# Trp-Lys

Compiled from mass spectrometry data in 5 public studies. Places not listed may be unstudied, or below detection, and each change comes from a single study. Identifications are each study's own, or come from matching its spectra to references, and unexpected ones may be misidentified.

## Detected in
- diabetic foot ulcer (Homo sapiens with Staphylococcus aureus)	1 study
- intestinal contents (Mus musculus)	1 study
- stem (Piper sarmentosum)	1 study
- cecal contents (Rattus norvegicus)	1 study

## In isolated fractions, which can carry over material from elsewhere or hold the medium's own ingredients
- cell suspension culture, soluble fraction (Arabidopsis thaliana)	1 study